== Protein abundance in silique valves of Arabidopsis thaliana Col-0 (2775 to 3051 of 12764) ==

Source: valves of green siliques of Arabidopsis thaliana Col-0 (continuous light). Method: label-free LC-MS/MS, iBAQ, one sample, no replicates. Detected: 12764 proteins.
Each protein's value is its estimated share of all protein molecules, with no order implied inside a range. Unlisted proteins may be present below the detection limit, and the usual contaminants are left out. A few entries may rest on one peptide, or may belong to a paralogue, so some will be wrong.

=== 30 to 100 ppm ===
gene_name,protein_id,description
AAPT1,O82567,Choline/ethanolaminephosphotransferase 1
ABCF4,Q9M1H3,ABC transporter F family member 4
ABCG7,Q9ZU35,ABC transporter G family member 7
ACT11,P53496,Actin-11
ALKBH10B,Q9ZT92,RNA demethylase ALKBH10B
ARL8B,Q93Y31,ADP-ribosylation factor-like protein 8b
At1g04290,AT1G04290,(thale cress) hypothetical protein
At1g09390,O80522,GDSL esterase/lipase At1g09390
At1g10510,AT1G10510,Emb2004
At1g10640,AT1G10640,Polygalacturonase
At1g11820,O65399,"Glucan endo-1,3-beta-glucosidase 1"
At1g12230,AT1G12230,transaldolase
At1g14650,Q8RXF1,Probable splicing factor 3A subunit 1
AT1G19140,AT1G19140,
At1g22430,Q9SK86,Alcohol dehydrogenase-like 1
At1g28580,Q9FXJ2,GDSL esterase/lipase At1g28580
At1g29700,AT1G29700,(thale cress) hypothetical protein
At1g29850,AT1G29850,Uncharacterized protein
At1g33810,AT1G33810,Uncharacterized protein
At1g35420,AT1G35420,Carboxymethylenebutenolidase homolog
At1g43190,Q6ICX4,Polypyrimidine tract-binding protein homolog 3
At1g43560,Q8L7S9,"Thioredoxin Y2, chloroplastic"
At1g53760,AT1G53760,(thale cress) hypothetical protein
At1g61730,Q9SYA9,Probable transcription factor At1g61730
At1g62080,O04575,UPF0540 protein At1g62080
At1g66070,AT1G66070,Eukaryotic translation initiation factor 3 subunit J
At1g68300,AT1G68300,(thale cress) hypothetical protein
At1g73650,AT1G73650,Steroid 5-alpha reductase C-terminal domain-containing protein
At1g74260,Q9M8D3,"Probable phosphoribosylformylglycinamidine synthase, chloroplastic/mitochondrial"
At1g78200,Q8L7I4,Probable protein phosphatase 2C 17
At1g79990,Q9CAA0,Coatomer subunit beta'-1
At2g01600,Q8LBH2,Putative clathrin assembly protein At2g01600
At2g07360,AT2G07360,Uncharacterized protein At2g07360
At2g16940,AT2G16940,At2g16940
AT2G18740,AT2G18740,
At2g20920,AT2G20920,(thale cress) hypothetical protein
At2g21385,AT2G21385,Uncharacterized protein
At2g25430,Q8LF20,Putative clathrin assembly protein At2g25430
At2g27140,AT2G27140,At2g27140
At2g30720,AT2G30720,Uncharacterized protein At2g30720
At2g34310,AT2G34310,Uncharacterized protein
At2g35830,AT2G35830,AT2G35830 protein
At2g37540,AT2G37540,NAD(P)-binding Rossmann-fold superfamily protein
At2g39420,AT2G39420,Putative phospholipase
At2g40600,AT2G40600,Appr-1-p processing enzyme family protein
At2g40730,AT2G40730,CTEXP
At2g44870,AT2G44870,Expressed protein
At2g47850,Q84W91,Zinc finger CCCH domain-containing protein 32
AT2G47960,AT2G47960,
At3g02200,AT3G02200,Eukaryotic translation initiation factor 3 subunit M
At3g02760,F4IYF8,"Histidine--tRNA ligase, cytoplasmic"
At3g04830,AT3G04830,ER membrane protein complex subunit 2
At3g05280,AT3G05280,Protein YIP
At3g09570,AT3G09570,Lung seven transmembrane receptor family protein
AT3G15690,AT3G15690,
At3g20100,AT3G20100,Uncharacterized protein
At3g22560,AT3G22560,Acyl-CoA N-acyltransferases (NAT) superfamily protein
AT3G24200,AT3G24200,
At3g44380,AT3G44380,Water stress and hypersensitive response domain-containing protein
At3g47000,AT3G47000,Glycosyl hydrolase family protein
AT3G50590,AT3G50590,
At3g51890,F4J5M9,Clathrin light chain 3
At3g57790,AT3G57790,Pectin lyase-like superfamily protein
At3g61200,AT3G61200,Thioesterase domain-containing protein
At3g62560,AT3G62560,small monomeric GTPase
At4g00090,AT4G00090,AT4g00090/F6N15_8
At4g02290,O81416,Endoglucanase 17
At4g03200,AT4G03200,Uncharacterized protein At4g03200
At4g04320,AT4G04320,Malonyl-CoA decarboxylase family protein
At4g12130,Q8L733,"Putative transferase At4g12130, mitochondrial"
AT4G14420,AT4G14420,
AT4G16330,AT4G16330,
At4g17610,AT4G17610,tRNA (guanosine(18)-2'-O)-methyltransferase TARBP1
At4g20150,AT4G20150,Excitatory amino acid transporter
At4g23560,Q9SUS0,Endoglucanase 20
At4g24330,AT4G24330,At4g24330
At4g26860,AT4G26860,Pyridoxal phosphate homeostasis protein
At4g29870,AT4G29870,At4g29870
At4g36440,AT4G36440,G-protein coupled receptor
At5g02590,AT5G02590,Tetratricopeptide repeat (TPR)-like superfamily protein
At5g03370,AT5G03370,acylphosphatase
At5g03905,Q8LCY2,"Iron-sulfur assembly protein IscA-like 2, mitochondrial"
At5g04885,AT5G04885,Uncharacterized protein At5g04885
At5g05670,AT5G05670,Signal recognition particle receptor subunit beta
AT5G06260,AT5G06260,
At5g07910,AT5G07910,Leucine-rich repeat (LRR) family protein
At5g12940,AT5G12940,Leucine-rich repeat-containing N-terminal plant-type domain-containing protein
At5g17670,AT5G17670,GPI inositol-deacylase
AT5G23200,AT5G23200,
At5g24260,AT5G24260,At5g24260
At5g27430,Q53YF3,Signal peptidase complex subunit 3B
At5g28040,F4K5T4,Probable transcription factor At5g28040
At5g28830,AT5G28830,Calcium-binding EF hand family protein
At5g36230,AT5G36230,ARM repeat superfamily protein
At5g44380,Q9FKV0,Berberine bridge enzyme-like 24
At5g52190,AT5G52190,At5g52190
AT5G57860,AT5G57860,
At5g64030,Q8L7V3,Probable methyltransferase PMT26
At5g64400,AT5G64400,(thale cress) hypothetical protein
At5g66150,Q9FKW9,Probable alpha-mannosidase At5g66150
At5g66720,Q9LVQ8,Probable protein phosphatase 2C 80
ATARFC1,AT3G22950,
ATG18A,Q93VB2,Autophagy-related protein 18a
AVPL1,Q56ZN6,Pyrophosphate-energized membrane proton pump 2
B''GAMMA,Q8VZQ4,Probable serine/threonine protein phosphatase 2A regulatory subunit B''gamma
BGLU31,Q9FLU9,Beta-glucosidase 31
BRR2A,Q9SYP1,DExH-box ATP-dependent RNA helicase DExH12
BSL1,Q8L7U5,Serine/threonine-protein phosphatase BSL1
CALS9,Q9SFU6,Callose synthase 9
CBSCBS2,Q9CAR3,SNF1-related protein kinase regulatory subunit gamma-1-like
CFIS2,Q8GXS3,Pre-mRNA cleavage factor Im 25 kDa subunit 2
CHLI1,P16127,"Magnesium-chelatase subunit ChlI-1, chloroplastic"
CK1,Q9M9H6,Probable choline kinase 1
CLO,Q9LNC5,110 kDa U5 small nuclear ribonucleoprotein component CLO
CLPX3,Q66GN9,"CLP protease regulatory subunit CLPX3, mitochondrial"
CML49,Q8W4L0,Probable calcium-binding protein CML49
CRTISO,Q9M9Y8,"Prolycopene isomerase, chloroplastic"
CSP2,Q41188,Cold shock protein 2
CTF2B,AT2G29720,
CTL1,Q9MA41,Chitinase-like protein 1
CTPA1,F4KHG6,"Carboxyl-terminal-processing peptidase 1, chloroplastic"
CUT1,Q9XF43,3-ketoacyl-CoA synthase 6
CXE13,Q9SMM9,Probable carboxylesterase 13
CXE4,Q9FX93,"Probable carboxylesterase 4, mitochondrial"
CYP71B13,P58050,Cytochrome P450 71B13
CYP71B28,Q9SAE3,Cytochrome P450 71B28
CYP97C1,Q6TBX7,"Carotene epsilon-monooxygenase, chloroplastic"
DDB1A,Q9M0V3,DNA damage-binding protein 1a
DEK4,F4K4Y5,DEK domain-containing chromatin-associated protein 4
DRG3,Q9SVA6,Developmentally-regulated G-protein 3
DRP3B,Q8LFT2,Dynamin-related protein 3B
DRT100,Q00874,DNA damage-repair/toleration protein DRT100
DSK2A,Q9SII9,Ubiquitin domain-containing protein DSK2a
ECR1,O65041,NEDD8-activating enzyme E1 catalytic subunit
EGY1,Q949Y5,"Probable zinc metalloprotease EGY1, chloroplastic"
EMB2731,Q9FG71,ER membrane protein complex subunit 8/9 homolog
EXL2,Q9FE06,Protein EXORDIUM-like 2
FAB2,O22832,"Stearoyl-[acyl-carrier-protein] 9-desaturase 7, chloroplastic"
FIS1A,Q9M1J1,Mitochondrial fission 1 protein A
FPGS1,F4K2A1,Folylpolyglutamate synthase
FSD2,Q9LU64,"Superoxide dismutase [Fe] 2, chloroplastic"
FTRA2,Q8LBP6,"Ferredoxin-thioredoxin reductase subunit A2, chloroplastic"
FTSH4,O80983,"ATP-dependent zinc metalloprotease FTSH 4, mitochondrial"
FUC1,Q8GW72,Alpha-L-fucosidase 1
GH3.3,O22190,Indole-3-acetic acid-amido synthetase GH3.3
GHS1,AT3G27160,
GILT,Q9SV73,Gamma-interferon-responsive lysosomal thiol protein
GRXC1,Q8L8T2,Glutaredoxin-C1
GRXC5,Q8GWS0,"Glutaredoxin-C5, chloroplastic"
GRXS14,Q84Y95,"Monothiol glutaredoxin-S14, chloroplastic"
GSNAP,Q9SPE5,Gamma-soluble NSF attachment protein
HCF173,Q8W4D6,"Protein HIGH CHLOROPHYLL FLUORESCENCE PHENOTYPE 173, chloroplastic"
HLB1,Q9FHY8,Protein HLB1
HMGB5,O49597,High mobility group B protein 5
HMGCL,O81027,"Hydroxymethylglutaryl-CoA lyase, mitochondrial"
HMGS,P54873,Hydroxymethylglutaryl-CoA synthase
HON4,AT3G18035,
HOP3,Q9STH1,Hsp70-Hsp90 organizing protein 3
HPAT1,Q8W4E6,Hydroxyproline O-arabinosyltransferase 1
HSP90-6,F4JFN3,"Heat shock protein 90-6, mitochondrial"
ICDH,Q9SLK0,Peroxisomal isocitrate dehydrogenase [NADP]
IMDH2,P93832,"3-isopropylmalate dehydrogenase 2, chloroplastic"
IQD28,Q8GZ87,Protein IQ-DOMAIN 28
ISA1,O04196,"Isoamylase 1, chloroplastic"
KIN14A,Q9LX99,Kinesin-like protein KIN-14A
KOR,Q38890,Endoglucanase 25
LCKB2,O82359,"Sphingoid long-chain bases kinase 2, mitochondrial"
LESV,Q5EAH9,"Protein LIKE EARLY STARVATION, chloroplastic"
LGALDH,O81884,L-galactose dehydrogenase
LHCA5,Q9C639,"Photosystem I chlorophyll a/b-binding protein 5, chloroplastic"
LHCA6,Q8LCQ4,"Photosystem I chlorophyll a/b-binding protein 6, chloroplastic"
LIP5,Q9SZ15,Protein HOMOLOG OF MAMMALIAN LYST-INTERACTING PROTEIN 5
LPA1,Q9SRY4,"Protein LOW PSII ACCUMULATION 1, chloroplastic"
LRK10L-2.6,D7SFH9,Protein SUPPRESSOR OF NPR1-1 CONSTITUTIVE 4
LRS1,AT3G05090,
LRX2,O48809,Leucine-rich repeat extensin-like protein 2
LSM3B,Q9C6K5,Sm-like protein LSM3B
LSM4,F4K4E3,Sm-like protein LSM4
MBF1B,Q9LXT3,Multiprotein-bridging factor 1b
MED9,Q8RWA2,Mediator of RNA polymerase II transcription subunit 9
MNS3,Q93Y37,"Mannosyl-oligosaccharide 1,2-alpha-mannosidase MNS3"
MPK4,Q39024,Mitogen-activated protein kinase 4
MRF1,Q94BR1,MA3 DOMAIN-CONTAINING TRANSLATION REGULATORY FACTOR 1
MSRA1,Q9FKF7,Peptide methionine sulfoxide reductase A1
MSRB3,Q9M0Z6,Peptide methionine sulfoxide reductase B3
NAT3,Q8GZD4,Nucleobase-ascorbate transporter 3
NCER2,Q304B9,Neutral ceramidase 2
NFS2,Q93WX6,"Cysteine desulfurase 1, chloroplastic"
NIA2,P11035,Nitrate reductase [NADH] 2
NIC1,Q8S8F9,Nicotinamidase 1
NSP4,O04316,Thiohydroximate-O-sulfate sulfur/sulfate-lyase (nitrile-forming) NSP4
NTF2,Q9FME2,Nuclear transport factor 2
NUP50A,Q9C829,Nuclear pore complex protein NUP50A
NUP62,Q8L7F7,Nuclear pore complex protein NUP62
OTU2,Q9LPT6,OVARIAN TUMOR DOMAIN-containing deubiquitinating enzyme 2
OVA5,Q9LJE2,"Lysine--tRNA ligase, chloroplastic/mitochondrial"
OVA7,Q8RWT8,"Serine--tRNA ligase, chloroplastic/mitochondrial"
PABN1,Q93VI4,Polyadenylate-binding protein 1
PAHX,Q9ZVF6,Phytanoyl-CoA dioxygenase
PAP20,Q9LXI7,Probable purple acid phosphatase 20
PAP29,Q9FMK9,Probable inactive purple acid phosphatase 29
PCK1,Q9T074,Phosphoenolpyruvate carboxykinase (ATP) 1
PDAT1,Q9FNA9,Phospholipid:diacylglycerol acyltransferase 1
PDCB1,Q9FNQ2,PLASMODESMATA CALLOSE-BINDING PROTEIN 1
PDIL1-3,Q8VX13,Protein disulfide isomerase-like 1-3
PDLP5,Q8GUJ2,Plasmodesmata-located protein 5
PDS5A,B6EUB3,Sister chromatid cohesion protein PDS5 homolog A
PDX11,O80448,Pyridoxal 5'-phosphate synthase subunit PDX1.1
PER42,Q9SB81,Peroxidase 42
PER50,Q43731,Peroxidase 50
PER59,Q39034,Peroxidase 59
PEX22,Q9LSX7,Peroxisome biogenesis protein 22
PEX4,Q8LGF7,Protein PEROXIN-4
PFD6,Q2HIK4,Prefoldin subunit 6
PHB1,O49460,"Prohibitin-1, mitochondrial"
PIRL9,Q8VYG9,Plant intracellular Ras-group-related LRR protein 9
PME59,Q9FHN5,Probable pectinesterase/pectinesterase inhibitor 59
PMP,AT3G24160,
PNP1,Q8GZQ3,"Polyribonucleotide nucleotidyltransferase 1, chloroplastic"
PORB,P21218,"Protochlorophyllide reductase B, chloroplastic"
PP2AA3,Q38951,Serine/threonine-protein phosphatase 2A 65 kDa regulatory subunit A gamma isoform
PP2AB1,Q38821,Serine/threonine protein phosphatase 2A 55 kDa regulatory subunit B alpha isoform
PPH,Q9FFZ1,"Pheophytinase, chloroplastic"
PTI11,Q8H1G6,PTI1-like tyrosine-protein kinase 1
PUMY,Q84K35,Pseudouridine-5'-phosphate glycosidase
PUR2,P52420,"Phosphoribosylamine--glycine ligase, chloroplastic"
RCE1,Q9SDY5,NEDD8-conjugating enzyme Ubc12
RE,B9DFK5,"Protein RETICULATA, chloroplastic"
REM19,Q9XIB5,B3 domain-containing protein REM19
REP,Q8LLD4,Rab escort protein 1
RGGB,O23593,RGG repeats nuclear RNA binding protein B
RH6,Q94BV4,DEAD-box ATP-dependent RNA helicase 6
RP1,O49562,"Pyruvate, phosphate dikinase regulatory protein 1, chloroplastic"
RPL14A,Q9SIM4,Large ribosomal subunit protein eL14z
RPL35,Q8VZ55,Large ribosomal subunit protein bL35c
RPL7AA,P49692,Large ribosomal subunit protein eL8z
RPS12A,Q9S9P1,Small ribosomal subunit protein eS12z
rps2,P56797,Small ribosomal subunit protein uS2c
SAC6,Q7X911,Phosphoinositide phosphatase SAC6
SAC7,Q9C5G5,Phosphoinositide phosphatase SAC7
SBE2.1,O23647,"1,4-alpha-glucan-branching enzyme 2-1, chloroplastic/amyloplastic"
SBTI1.1,Q84WS0,Subtilisin-like protease SBT1.1
SCPL24,Q9M099,Serine carboxypeptidase 24
SDH7A,Q9C5E8,"Succinate dehydrogenase subunit 7A, mitochondrial"
SDHAF2,Q9FI44,"Succinate dehydrogenase assembly factor 2, mitochondrial"
SDR2b,Q9ZUH5,Short-chain dehydrogenase/reductase 2b
SEC24B,Q9M291,Protein transport protein SEC24 B
SHL,Q9FEN9,Chromatin remodeling protein SHL
SKP1B,Q9FHW7,SKP1-like protein 1B
SPP,Q9FIH8,"Stromal processing peptidase, chloroplastic"
SRK2A,P43291,Serine/threonine-protein kinase SRK2A
STT3B,Q9FX21,Dolichyl-diphosphooligosaccharide--protein glycosyltransferase subunit STT3B
TBL41,F4IWA8,Protein trichome birefringence-like 41
TGD3,Q9AT00,"Protein TRIGALACTOSYLDIACYLGLYCEROL 3, chloroplastic"
TIF3H1,Q9C5Z2,Eukaryotic translation initiation factor 3 subunit H
TIM44-2,Q5XF06,Mitochondrial import inner membrane translocase subunit TIM44-2
TIM8,Q9XGY4,Mitochondrial import inner membrane translocase subunit TIM8
TIM9,Q9XGX9,Mitochondrial import inner membrane translocase subunit TIM9
TIP2-2,Q41975,Probable aquaporin TIP2-2
TOM2AH2,Q93XY5,Tetraspanin-18
TPLATE,F4J8D3,Protein TPLATE
TPR4,Q27GK7,Topless-related protein 4
TPR4,AT1G04530,
TRE1,Q9SU50,Trehalase
TRX4,Q39239,Thioredoxin H4
TSBtype2,AT5G38530,
TUBB8,P29516,Tubulin beta-8 chain
UBC27,Q9FI61,Ubiquitin-conjugating enzyme E2 27
UBC7,Q42540,Ubiquitin-conjugating enzyme E2 7
UFD1,AT2G21270,
UGT85A3,Q9LMF1,UDP-glycosyltransferase 85A3
UROS,O48721,"Uroporphyrinogen-III synthase, chloroplastic"
VPS11,Q9SJ40,Vacuolar protein-sorting-associated protein 11 homolog
XI-K,F4K5J1,Myosin-17
XPO1,Q9SMV6,Protein EXPORTIN 1A
ycf4,P56788,Photosystem I assembly protein Ycf4
Z-ISO,Q9SAC0,"15-cis-zeta-carotene isomerase, chloroplastic"